# Sterols, acylcarnitines and lysophospholipids detected in mouse feces by reversed-phase LC-MS in positive mode

This listing covers feces from young adult wild-type and Kmt2c+/fs mice combined. Kmt2c is a histone H3K4 methyltransferase gene, and losing one copy is linked to autism spectrum disorder. The compounds were detected by reversed-phase liquid chromatography-mass spectrometry in positive ion mode, which captures neutral lipids, sterols and other hydrophobic molecules.

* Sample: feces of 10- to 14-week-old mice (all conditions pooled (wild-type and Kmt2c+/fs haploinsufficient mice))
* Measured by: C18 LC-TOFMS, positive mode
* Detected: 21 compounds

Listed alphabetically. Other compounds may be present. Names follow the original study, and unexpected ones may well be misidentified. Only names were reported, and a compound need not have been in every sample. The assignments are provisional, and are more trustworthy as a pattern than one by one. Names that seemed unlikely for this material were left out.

* alpha-Tocopherol
* beta-Sitosterol
* Biotin
* Campesterol
* CAR 14:0
* CAR 16:0
* CAR 18:0
* CAR 18:1
* CAR 18:2
* Cholesterol
* Glycitein
* Indole-3-carboxaldehyde
* Lathosterol
* LPC 16:0
* LPC 18:0
* LPC 18:1
* LPE 16:0
* Riboflavin
* Sphinganine
* Sphingosine
* Stigmasterol

Cholesterol and lathosterol are detected together with the plant sterols beta-sitosterol, campesterol and stigmasterol, which come from the plant-based chow, as does the soy isoflavone glycitein. Long-chain acylcarnitines and lysophosphatidylcholines are also present.